== Lipids in breast milk from healthy lactating women (Homo sapiens) ==

Breast milk was manually expressed under aseptic conditions from healthy lactating women, who served as controls in a study of milk from mothers recovering from lactational mastitis. Lipids were profiled by C30 reverse-phase liquid chromatography–tandem mass spectrometry in positive ion mode. Milk fat is secreted as globules whose triacylglycerol core is wrapped in a membrane derived from the mammary epithelial cell.

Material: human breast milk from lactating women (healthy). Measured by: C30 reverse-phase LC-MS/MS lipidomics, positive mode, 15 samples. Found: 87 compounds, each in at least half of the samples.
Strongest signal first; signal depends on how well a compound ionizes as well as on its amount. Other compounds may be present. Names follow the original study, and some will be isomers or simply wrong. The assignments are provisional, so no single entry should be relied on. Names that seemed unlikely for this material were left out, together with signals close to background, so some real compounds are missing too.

TG 16:0_18:0_18:3
TG 16:0_18:1_18:1
TG 12:0_16:0_18:1
TG 18:1_18:1_18:3
TG 10:0_16:0_18:1
TG 12:0_16:0_18:2
TG 14:0_18:1_18:2
TG 18:1_18:1_18:2
TG 14:0_16:0_18:2
TG 14:0_16:0_18:1
TG 18:0_18:1_18:1
TG 18:1_18:2_18:3
TG 12:0_18:1_18:2
TG 12:0_18:1_18:1
TG 10:0_16:0_18:2
TG 18:1_18:1_18:1
TG 16:0_18:2_18:3
TG 14:0_14:0_16:0
TG 12:0_14:0_16:0
TG 12:0_12:0_18:1
DG 16:0_18:1
TG 14:0_18:1_18:3
TG 12:0_14:0_14:0
DG 16:0_18:2
TG 14:0_16:0_16:0
TG 18:2_18:2_18:3
DG 18:1_18:2
TG 14:0_16:0_18:0
TG 12:0_12:0_18:2
TG 12:0_18:1_18:3
TG 16:0_16:0_18:0
TG 10:0_18:1_18:2
TG 15:0_18:1_18:2
TG 15:0_16:0_18:1
TG 18:1_18:2_20:4
DG 18:1_18:1
TG 10:0_12:0_18:1
TG 16:0_18:2_20:4
TG 10:0_14:0_18:2
DG 14:0_18:1
TG 10:0_12:0_14:0
DG 18:2_18:2
DG 16:0_16:0
TG 16:0_18:1_18:3
TG 14:0_18:2_18:3
TG 14:0_16:0_18:3
TG 16:0_18:0_18:0
DG 12:0_16:0
DG 14:0_18:2
TG 12:0_14:0_18:3
TG 10:0_12:0_12:0
DG 18:0_18:2
DG 16:0_18:0
TG 10:0_18:2_18:2
DG 18:0_18:1
DG 12:0_18:1
CE 18:2
DG 16:0_18:3
DG 12:0_18:2
DG 12:0_14:0
DG 16:1_18:2
DG 16:1_18:1
TG 12:0_12:0_18:3
TG 10:0_16:1_18:2
TG 10:0_12:0_16:1
MG 16:0
SM 18:1;O2/24:1
SM 18:1;O2/22:0
CE 18:1
DG 10:0_18:1
DG 18:1_18:3
DG 10:0_18:2
TG 10:0_18:2_18:3
TG 12:0_18:3_18:3
DG 10:0_14:0
MG 18:2
MG 18:1
TG 10:0_10:0_18:2
MG 18:0
DG 18:0_18:0
TG 10:0_10:0_12:0
TG 10:0_14:0_18:3
PE P-18:0_20:4
PE P-16:0_20:4
TG 8:0_10:0_16:0
MG 14:0
TG 10:0_12:0_18:3

Triacylglycerols fill almost every top position, and many carry shorter acyl groups (the medium-chain 10:0 and 12:0, and 14:0) alongside the usual 16:0, 18:1 and 18:2. These shorter chains are typical of fatty acids made de novo in the mammary gland. Diacylglycerols, monoacylglycerols, cholesteryl esters, sphingomyelins and plasmalogen phosphatidylethanolamines are also detected, the last two being components of the milk fat globule membrane.